Title: DG 38:5

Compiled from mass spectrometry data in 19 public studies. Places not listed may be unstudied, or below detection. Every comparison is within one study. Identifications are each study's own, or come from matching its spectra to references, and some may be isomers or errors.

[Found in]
  blood plasma (Homo sapiens): 3 studies
  liver (Mus musculus): 3 studies
  heart (Mus musculus): 2 studies
  skeletal muscle (Homo sapiens): 1 study
  heart left ventricle (Homo sapiens): 1 study
  neuroblastoma PDX-derived organoid cells (Homo sapiens): 1 study
  breast milk (Homo sapiens): 1 study
  lung (Homo sapiens): 1 study
  OVCAR-8 cells (Homo sapiens): 1 study
  gastrocnemius muscle (Mus musculus): 1 study
  C2C12 cells (Mus musculus): 1 study
  brown adipose tissue (Mus musculus): 1 study

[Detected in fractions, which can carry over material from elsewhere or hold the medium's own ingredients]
  brain, synaptic junctions (Mus musculus): 1 study
  hepatocytes, lipid droplets (Mus musculus): 1 study